== Liver lipids of gonadal female versus gonadal male XY mice in the Four Core Genotypes model ==

The Four Core Genotypes model separates sex-chromosome complement from gonadal sex. The testis-determining gene Sry is moved off the Y chromosome onto an autosome, so XY mice can develop ovaries and XX mice can develop testes. This comparison holds the chromosomes constant (both XY) and contrasts livers from mice with ovaries against livers from mice with testes. Differences therefore reflect gonadal sex and its hormones rather than X or Y gene dosage.

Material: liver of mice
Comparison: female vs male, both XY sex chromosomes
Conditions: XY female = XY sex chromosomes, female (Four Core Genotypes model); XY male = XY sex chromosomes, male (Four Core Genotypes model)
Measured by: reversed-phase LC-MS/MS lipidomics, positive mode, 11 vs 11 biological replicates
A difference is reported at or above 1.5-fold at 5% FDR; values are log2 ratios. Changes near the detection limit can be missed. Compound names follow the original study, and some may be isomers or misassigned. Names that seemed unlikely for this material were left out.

Of 208 compounds compared, 8 were higher and 9 lower in “XY female” than in “XY male”.

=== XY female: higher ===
HexCer 18:1;O2/18:0: +3.6, 11/11 agree, q=0.002; Cer 18:1;O2/18:0: +2.1, 11/11 agree, q=2e-10; HexCer 18:1;O2/16:0: +1.2, 11/11 agree, q=2e-05; SM 18:1;O2/18:0: +1.1, 11/11 agree, q=2e-10; Cer 18:0;O2/16:0: +1.0, 11/11 agree, q=1e-06; HexCer 18:1;O2/23:0: +0.8, 11/11 agree, q=3e-07; Cer 18:1;O2/16:0: +0.8, 11/11 agree, q=5e-06; PC 18:0_22:5: +0.7, 11/11 agree, q=2e-08.

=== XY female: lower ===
Cer 18:1;O2/23:0: -1.1, 11/11 agree, q=2e-09; Cer 18:1;O2/22:0: -1.0, 11/11 agree, q=1e-07; PI 34:2: -0.8, 11/11 agree, q=7e-06; SM 18:1;O2/22:0: -0.8, 11/11 agree, q=1e-08; PI 38:3: -0.8, 11/11 agree, q=5e-06; PC 15:0_18:2: -0.7, 11/11 agree, q=0.0002; PI 38:6: -0.6, 11/11 agree, q=0.0006; LPE 20:3: -0.6, 11/11 agree, q=0.0004; LPC 20:1: -0.6, 11/11 agree, q=0.002.

Sphingolipids carrying C16 and C18 acyl chains are higher in the gonadal females, with the hexosylceramide and ceramide containing stearate rising most. Ceramides and sphingomyelin with C22–C23 chains are lower. The same shift appears in XX gonadal females, and XX males resemble XY males, so the pattern tracks gonadal sex.